# PE 16:0_18:3

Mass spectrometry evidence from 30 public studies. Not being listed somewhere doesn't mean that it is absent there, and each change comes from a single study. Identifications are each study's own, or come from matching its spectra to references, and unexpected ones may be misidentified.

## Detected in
- liver (Mus musculus) — 3 studies
- root (Arabidopsis thaliana) — 2 studies
- shoot (Arabidopsis thaliana) — 2 studies
- wing (Bombyx mori) — 1 study
- root (Brassica rapa) — 1 study
- leaf (Camellia sinensis) — 1 study
- seed (Camellia weiningensis) — 1 study
- cultured cells (Candida albicans) — 1 study
- mycelium (Fusarium oxysporum) — 1 study
- mycelium (Glomerella cingulata) — 1 study
- blood plasma (Homo sapiens) — 1 study
- saliva (Homo sapiens) — 1 study
- gingiva (Homo sapiens) — 1 study
- breast cancer cell lines (Homo sapiens) — 1 study
- skin wound (Mus musculus) — 1 study
- inguinal white adipose tissue (Mus musculus) — 1 study
- colon (Mus musculus) — 1 study
- milk (Mus musculus) — 1 study
- blood serum (Mus musculus) — 1 study
- leaf (Nicotiana tabacum) — 1 study
- phloem (Populus tremula) — 1 study
- backfat (Sus scrofa) — 1 study
- larva (Tenebrio molitor) — 1 study
- larva (Thitarodes xiaojinensis) — 1 study
- larva (Thitarodes xiaojinensis with Ophiocordyceps sinensis) — 1 study
- anther (Triticum aestivum) — 1 study
- berry (Vitis vinifera) — 1 study

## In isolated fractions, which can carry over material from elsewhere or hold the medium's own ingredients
- flight muscle, mitochondria (Drosophila melanogaster) — 1 study
- cultured cells, culture medium (Rhizopus microsporus) — 1 study

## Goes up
- tunicamycin (100 ng/ml) vs DMSO, wild type — roots of 14-day-old Arabidopsis thaliana seedlings grown in vitro — 2-fold (n=6)
- tunicamycin (100 ng/ml) vs DMSO, ire1a ire1b double mutant — roots of 14-day-old Arabidopsis thaliana seedlings grown in vitro — 1.9-fold (n=6)
- tunicamycin (100 ng/ml) vs DMSO, IRE1A-complemented double mutant — roots of 14-day-old Arabidopsis thaliana seedlings grown in vitro — 1.8-fold (n=6)
- tunicamycin (100 ng/ml) vs DMSO, ire1a ire1b double mutant — shoots of 14-day-old Arabidopsis thaliana seedlings grown in vitro — 1.8-fold (n=6)
- Rhein hydrogel vs vehicle — biofilm-infected diabetic skin wound tissue of C57BL/6J mice — 1.7-fold (n=3)

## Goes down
- Zadoks stage 65 vs stage 60 — anthers of wheat (Triticum aestivum) — 1.6-fold (n=6)